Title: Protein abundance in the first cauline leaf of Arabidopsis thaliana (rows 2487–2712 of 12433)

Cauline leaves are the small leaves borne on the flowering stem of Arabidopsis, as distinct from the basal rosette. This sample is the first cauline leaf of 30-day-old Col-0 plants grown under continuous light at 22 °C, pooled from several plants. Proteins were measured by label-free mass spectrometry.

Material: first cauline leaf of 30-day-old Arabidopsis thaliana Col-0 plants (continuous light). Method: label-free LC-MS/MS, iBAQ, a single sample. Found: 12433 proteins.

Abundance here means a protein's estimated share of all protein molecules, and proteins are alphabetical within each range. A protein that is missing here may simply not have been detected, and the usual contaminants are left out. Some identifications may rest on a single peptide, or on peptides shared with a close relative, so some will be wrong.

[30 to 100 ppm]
Gene name	Accession	Protein name
AAPT2	O82568	Choline/ethanolaminephosphotransferase 2
ABCB2	Q8LPK2	ABC transporter B family member 2
ABCC14	Q9LZJ5	ABC transporter C family member 14
ACA11	Q9M2L4	Putative calcium-transporting ATPase 11, plasma membrane-type
AIG2LB	Q9FIX1	AIG2-like protein B
AP2M	O23140	AP-2 complex subunit mu
APG3	Q8RX79	Peptide chain release factor APG3, chloroplastic
APR2	P92981	5'-adenylylsulfate reductase 2, chloroplastic
ASA1	P32068	Anthranilate synthase alpha subunit 1, chloroplastic
At1g16790	AT1G16790	At1g16790
At1g21850	AT1G21850	Sks8
At1g24050	AT1G24050	At1g24050/T23E23_11
AT1G25570	AT1G25570	
At1g26850	B9DFI7	Probable methyltransferase PMT2
At1g27090	AT1G27090	(thale cress) hypothetical protein
At1g28140	AT1G28140	F3H9.20 protein
At1g30910	AT1G30910	MOSC domain-containing protein
At1g33610	AT1G33610	Uncharacterized protein
At1g33810	AT1G33810	Uncharacterized protein
At1g43560	Q8L7S9	Thioredoxin Y2, chloroplastic
At1g44835	AT1G44835	YbaK/aminoacyl-tRNA synthetase-associated domain-containing protein
At1g45015	AT1G45015	MD-2-related lipid recognition domain-containing protein
AT1G48860	AT1G48860	
At1g53070	Q9LNN2	Lectin-like protein At1g53070
At1g72910	AT1G72910	Disease resistance protein, putative
At1g73650	AT1G73650	Steroid 5-alpha reductase C-terminal domain-containing protein
At1g74640	AT1G74640	Alpha/beta-Hydrolases superfamily protein
At1g76020	AT1G76020	Thioredoxin-like fold domain-containing protein
At1g78040	AT1G78040	Pollen Ole e 1 allergen and extensin family protein
At1g78140	Q8LBV4	Uncharacterized methyltransferase At1g78140, chloroplastic
At1g79260	O64527	Peroxynitrite isomerase Rv2717c
At1g79720	AT1G79720	(thale cress) hypothetical protein
At2g01220	AT2G01220	Uncharacterized protein At2g01220
At2g04690	AT2G04690	Pyridoxamine 5'-phosphate oxidase family protein
At2g25280	AT2G25280	Protein MEMO1
At2g31490	AT2G31490	At2g31490
At2g34310	AT2G34310	Uncharacterized protein
At2g37540	AT2G37540	NAD(P)-binding Rossmann-fold superfamily protein
At2g37690	AT2G37690	phosphoribosylaminoimidazole carboxylase
At2g43180	AT2G43180	Phosphoenolpyruvate carboxylase family protein
At3g02740	AT3G02740	Peptidase A1 domain-containing protein
At3g11400	AT3G11400	Eukaryotic translation initiation factor 3 subunit like protein
At3g13845	AT3G13845	(thale cress) hypothetical protein
At3g15110	AT3G15110	At3g15110
At3g18860	AT3G18860	Transducin family protein / WD-40 repeat family protein
At3g27570	AT3G27570	AT3g27570/MMJ24_12
At3g28270	Q9LHD9	UPF0496 protein At3g28270
At3g32930	AT3G32930	6,7-dimethyl-8-ribityllumazine synthase
At3g46630	AT3G46630	Uncharacterized protein
At3g47910	AT3G47910	USP domain-containing protein
At3g53470	AT3G53470	2,3-bisphosphoglycerate-independent phosphoglycerate mutase
At3g54440	AT3G54440	beta-galactosidase
AT3G56010	AT3G56010	
At4g01870	AT4G01870	TolB protein-like protein
At4g01897	AT4G01897	At4g01897
At4g05090	Q9M0Y6	Putative 3'(2'),5'-bisphosphate nucleotidase, mitochondrial
At4g12590	AT4G12590	ER membrane protein complex subunit 3
At4g12830	AT4G12830	AT4g12830/T20K18_180
At4g12980	Q9SV71	Cytochrome b561 and DOMON domain-containing protein At4g12980
At4g16800	F4JML5	Probable enoyl-CoA hydratase 2, mitochondrial
AT4G20760	AT4G20760	
At4g27390	AT4G27390	Uncharacterized protein AT4g27390
At4g28780	Q9SVU5	GDSL esterase/lipase At4g28780
At4g34215	Q8L9J9	Probable carbohydrate esterase At4g34215
At4g36945	AT4G36945	PI-PLC X domain-containing protein At5g67130
At4g38420	AT4G38420	AT4G38420 protein
At5g01010	AT5G01010	Uncharacterized protein At5g01010
At5g02560	Q9LZ46	Probable histone H2A.4
At5g03370	AT5G03370	acylphosphatase
At5g03900	Q8GW20	Uncharacterized protein At5g03900, chloroplastic
AT5G08570	AT5G08570	
At5g11330	AT5G11330	FAD-binding domain-containing protein
At5g12110	Q84WM9	Elongation factor 1-beta 1
At5g15880	AT5G15880	At5g15880
At5g24710	AT5G24710	Uncharacterized protein At5g24710
At5g27560	AT5G27560	DUF1995 domain protein, putative (DUF1995)
At5g39080	AT5G39080	Uncharacterized protein
At5g40020	AT5G40020	Thaumatin-like protein
AT5G43960	AT5G43960	
At5g48020	AT5G48020	2-oxoglutarate (2OG) and Fe(II)-dependent oxygenase superfamily protein
At5g48335	AT5G48335	At5g48335
At5g52320	AT5G52320	CYP96A4
At5g59870	Q9FJE8	Probable histone H2A.7
AT5G62720	AT5G62720	
ATS3A	Q681K2	Embryo-specific protein ATS3A
AXS1	Q9ZUY6	UDP-D-apiose/UDP-D-xylose synthase 1
BAM1	Q9LIR6	Beta-amylase 1, chloroplastic
BBD1	Q9FWS6	Bifunctional nuclease 1
BCA5	Q94CE3	Beta carbonic anhydrase 5, chloroplastic
BCAT5	Q9FYA6	Branched-chain-amino-acid aminotransferase 5, chloroplastic
BCE2	Q9M7Z1	Lipoamide acyltransferase component of branched-chain alpha-keto acid dehydrogenase complex, mitochondrial
BETAA-AD	Q9LDK9	Beta-adaptin-like protein A
BGAL10	Q9FN08	Beta-galactosidase 10
BGLU31	Q9FLU9	Beta-glucosidase 31
BRR2A	Q9SYP1	DExH-box ATP-dependent RNA helicase DExH12
BSK7	F4I3M3	Serine/threonine-protein kinase BSK7
BSL1	Q8L7U5	Serine/threonine-protein phosphatase BSL1
C/VIF1	F4HWQ8	Cell wall / vacuolar inhibitor of fructosidase 1
CAS1	P38605	Cycloartenol synthase
CCT6A	Q9M888	T-complex protein 1 subunit zeta 1
CDC25	Q8GY31	Dual specificity phosphatase Cdc25
CKA4	O64816	Casein kinase II subunit alpha-4, chloroplastic
CLMP1	O48802	Protein CLMP1
CLO	Q9LNC5	110 kDa U5 small nuclear ribonucleoprotein component CLO
CPK11	Q39016	Calcium-dependent protein kinase 11
CTL1	Q9MA41	Chitinase-like protein 1
CYP18-2	Q9SIH1	Peptidyl-prolyl cis-trans isomerase CYP18-2
CYP22	Q9ZVJ4	Peptidyl-prolyl cis-trans isomerase CYP22
CYP706A6	AT4G12320	
CYP71B2	O65788	Cytochrome P450 71B2
CYP71B6	O65787	Cytochrome P450 71B6
CYTB5-B	O48845	Cytochrome b5 isoform B
DRG3	Q9SVA6	Developmentally-regulated G-protein 3
DSK2A	Q9SII9	Ubiquitin domain-containing protein DSK2a
ECA1	P92939	Calcium-transporting ATPase 1, endoplasmic reticulum-type
ECI2	O23299	Enoyl-CoA delta isomerase 2, peroxisomal
EDS1	Q9SU72	Protein EDS1
ENO1	Q9C9C4	Enolase 1, chloroplastic
ENO3	Q9ZW34	Cytosolic enolase 3
ENODL13	Q8LC95	Early nodulin-like protein 13
FAAH	Q7XJJ7	Fatty acid amide hydrolase
FHY1	Q84VZ1	Flavin mononucleotide hydrolase 1, chloroplatic
FKBP17-1	O81864	Peptidyl-prolyl cis-trans isomerase FKBP17-1, chloroplastic
FXG1	Q9FXE5	Alpha-L-fucosidase 3
G6PD5	Q9LK23	Glucose-6-phosphate 1-dehydrogenase 5, cytoplasmic
G6PD6	Q9FJI5	Glucose-6-phosphate 1-dehydrogenase 6, cytoplasmic
GAMMA-ADR	Q84K16	AP-1 complex subunit gamma-1
GER2	Q9LMU0	Putative GDP-L-fucose synthase 2
GLP10	Q9M263	Germin-like protein subfamily 2 member 4
GNAT8	Q9ZV06	GCN5-related N-acetyltransferase 8
GPP1	F4JTE7	(DL)-glycerol-3-phosphatase 1, mitochondrial
GRXS15	Q8LBK6	Monothiol glutaredoxin-S15, mitochondrial
GSTT1	Q9ZRT5	Glutathione S-transferase T1
HISN6A	AT5G10330	
HIT4	A2RVJ8	Protein HEAT INTOLERANT 4
HLB1	Q9FHY8	Protein HLB1
HMGS	P54873	Hydroxymethylglutaryl-CoA synthase
HPAT1	Q8W4E6	Hydroxyproline O-arabinosyltransferase 1
HPD	P93836	4-hydroxyphenylpyruvate dioxygenase
ILL1	P54969	IAA-amino acid hydrolase ILR1-like 1
IMPA4	O80480	Importin subunit alpha-4
KAI2	Q9SZU7	Probable esterase KAI2
KEA3	Q9M0Z3	K(+) efflux antiporter 3, chloroplastic
KIN10	Q38997	SNF1-related protein kinase catalytic subunit alpha KIN10
KNAT4	P48001	Homeobox protein knotted-1-like 4
KTI5	Q9LMU2	Kunitz trypsin inhibitor 5
LCKB2	O82359	Sphingoid long-chain bases kinase 2, mitochondrial
LEA14	O03983	Probable desiccation-related protein LEA14
LPA1	Q9SRY4	Protein LOW PSII ACCUMULATION 1, chloroplastic
LRR-RLK	C0LGN2	Probable leucine-rich repeat receptor-like serine/threonine-protein kinase At3g14840
MAP65-1	Q9FLP0	65-kDa microtubule-associated protein 1
MCCB	Q9LDD8	Methylcrotonoyl-CoA carboxylase beta chain, mitochondrial
MES10	Q8S9K8	Methylesterase 10
MIND1	Q9MBA2	Septum site-determining protein minD homolog, chloroplastic
MS3	Q0WNZ5	5-methyltetrahydropteroyltriglutamate--homocysteine methyltransferase 3, chloroplastic
MSBP2	Q9M2Z4	Membrane steroid-binding protein 2
MSI1	O22467	Histone-binding protein MSI1
MSR1	Q9LU40	Protein MANNAN SYNTHESIS-RELATED 1
MTK	Q9C6D2	Methylthioribose kinase
NAA10	Q9FKI4	N-terminal acetyltransferase A complex catalytic subunit NAA10
NAP1;1	Q9SZI2	Nucleosome assembly protein 1;1
NBP35	Q8H1Q2	Cytosolic Fe-S cluster assembly factor NBP35
NPF8.3	P46032	Protein NRT1/ PTR FAMILY 8.3
NQR	AT1G49670	
NSI	Q7X9V3	GCN5-related N-acetyltransferase 2, chloroplastic
NTR1	Q39243	Thioredoxin reductase 1, mitochondrial
PAE8	Q6DBP4	Pectin acetylesterase 8
PAF2	O23712	Proteasome subunit alpha type-1-B
PAP11	O81304	Probable plastid-lipid-associated protein 11, chloroplastic
PCMP-A2	Q0WNP3	Pentatricopeptide repeat-containing protein At4g18520, chloroplastic
PDAT1	Q9FNA9	Phospholipid:diacylglycerol acyltransferase 1
PER23	O80912	Peroxidase 23
PERK1	Q9LV48	Proline-rich receptor-like protein kinase PERK1
PFK1	Q9M0F9	ATP-dependent 6-phosphofructokinase 1
PLP2	O48723	Patatin-like protein 2
PNSB4	Q8RXS1	Photosynthetic NDH subunit of subcomplex B 4, chloroplastic
PRA1F3	Q9LIC6	PRA1 family protein F3
PSL4	Q9FM96	Glucosidase 2 subunit beta
RABA1A	P28185	Ras-related protein RABA1a
RABA1B	Q39222	Ras-related protein RABA1b
RABA2A	O04486	Ras-related protein RABA2a
RAF1.2	Q9SR19	Rubisco accumulation factor 1.2, chloroplastic
RBP45A	Q9FPJ8	Polyadenylate-binding protein RBP45A
REC1	F4HS99	Protein REDUCED CHLOROPLAST COVERAGE 1
REC2	F4JKH6	Protein REDUCED CHLOROPLAST COVERAGE 2
RER3	Q9C9Z2	Protein RETICULATA-RELATED 3, chloroplastic
RGGB	O23593	RGG repeats nuclear RNA binding protein B
RH6	Q94BV4	DEAD-box ATP-dependent RNA helicase 6
RIN1	Q9FMR9	RuvB-like protein 1
RPL10AB	P59230	Large ribosomal subunit protein uL1y
RPL35AC	Q9C912	Large ribosomal subunit protein eL33y
RPS21B	Q9M337	Small ribosomal subunit protein eS21z
RPS30A	P49689	Small ribosomal subunit protein eS30z/eS30y/eS30x
RPS31	O80439	Small ribosomal subunit protein bTHXc
RS41	P92966	Serine/arginine-rich splicing factor RS41
RTNLB4	Q9FFS0	Reticulon-like protein B4
SAP130A	AT3G55220	
SBT1.2	O64495	Subtilisin-like protease SBT1.2
SC35	Q9FMG4	Serine/arginine-rich splicing factor SC35
SCPL20	Q8L7B2	Serine carboxypeptidase-like 20
SCPL51	Q67Y83	Serine carboxypeptidase-like 51
SEC221	Q94AU2	25.3 kDa vesicle transport protein SEC22-1
SEC24B	Q9M291	Protein transport protein SEC24 B
SGPP	Q9ZVJ5	Haloacid dehalogenase-like hydrolase domain-containing protein Sgpp
SLY1	Q9SL48	SEC1 family transport protein SLY1
SQD2	Q8S4F6	Sulfoquinovosyl transferase SQD2
SR1IP1	Q66GP0	BTB/POZ domain-containing protein SR1IP1
STL2P	Q39221	SEC12-like protein 2
STT3A	Q93ZY3	Dolichyl-diphosphooligosaccharide--protein glycosyltransferase subunit STT3A
SYT5	Q8L706	Synaptotagmin-5
TIM22-2	Q94EH2	Chloroplastic import inner membrane translocase subunit TIM22-2
TOL1	Q9LFL3	TOM1-like protein 1
TPC1	Q94KI8	Two pore calcium channel protein 1
TRPA1	O22765	Tryptophan synthase alpha chain
TS2	Q9SSP5	Threonine synthase 2, chloroplastic
UBC13	Q42541	Ubiquitin-conjugating enzyme E2 13
UBC4	P42748	Ubiquitin-conjugating enzyme E2 4
UGD3	Q9LF33	UDP-glucose 6-dehydrogenase 3
UGE5	Q9SN58	UDP-glucose 4-epimerase 5
UGT75B1	Q9LR44	UDP-glycosyltransferase 75B1
UGT78D2	Q9LFJ8	Flavonol 3-O-glucosyltransferase
UGT89C1	Q9LNE6	Flavonol 7-O-rhamnosyltransferase
UGT92A1	Q9LXV0	UDP-glycosyltransferase 92A1
VIP3	Q9SZQ5	WD repeat-containing protein VIP3
YBEY	Q8L5Z4	Endoribonuclease YBEY, chloroplastic
ZFN1	Q8GXX7	Zinc finger CCCH domain-containing protein 33